## SM 18:1;O2/23:1

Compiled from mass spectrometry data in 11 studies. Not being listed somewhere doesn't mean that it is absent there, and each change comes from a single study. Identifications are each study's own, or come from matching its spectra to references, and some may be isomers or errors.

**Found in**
- blood serum (Homo sapiens)	3 studies
- blood plasma (Homo sapiens)	2 studies
- blood plasma (Mus musculus)	2 studies
- 786-O xenograft tumor (Homo sapiens with Mus musculus)	1 study
- colon (Mus musculus)	1 study
- C2C12 cells (Mus musculus)	1 study
- brain (Mus musculus)	1 study

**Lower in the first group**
- colon tissue of mice | pre-IBD (high-fat diet plus antibiotics) vs healthy control | 2.1× (n=6)